# Metabolites in fine roots of field-grown ribwort plantain (Plantago lanceolata) from a grassland biodiversity experiment

Fine roots (under 2 mm) of ribwort plantain were dug from plots of a long-running grassland biodiversity experiment in Germany, washed free of soil and freeze-dried. The plots differ in how many plant species grow together. Extracts in aqueous methanol were profiled by untargeted reversed-phase LC-MS in positive ion mode, with names assigned computationally from fragmentation spectra.

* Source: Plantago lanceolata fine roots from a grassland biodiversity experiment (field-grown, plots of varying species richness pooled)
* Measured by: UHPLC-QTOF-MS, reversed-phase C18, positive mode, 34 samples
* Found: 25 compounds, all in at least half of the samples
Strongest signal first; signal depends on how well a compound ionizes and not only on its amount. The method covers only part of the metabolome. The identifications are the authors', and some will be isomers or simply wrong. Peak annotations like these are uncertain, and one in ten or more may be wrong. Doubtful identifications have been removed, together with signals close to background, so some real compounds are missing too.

* LPE 18:2
* Oleanolic acid
* Vanillic acid
* Glutamic acid
* LPC 16:0
* LPE 18:3
* LPE 16:0
* 13-HOTrE
* LPC 18:3
* Tyrosine
* Adenine
* Arginine
* 13-OxoODE
* LPE 18:1
* Aspartic acid
* MGMG 18:2
* Pantothenic acid
* Asperuloside
* Plantamajoside
* 3-O-Feruloylquinic acid
* LPE 18:0
* Pyridoxine
* Roseoside
* Abscisic acid glucose ester
* Ile-Pro

Lysophospholipids, led by LPE 18:2, dominate the top of this root list together with oleanolic acid and vanillic acid. Plantamajoside, a phenylethanoid glycoside characteristic of Plantago, and the iridoid asperuloside are present. Field roots carry attached microbes and mycorrhizal fungi, which may contribute some signal.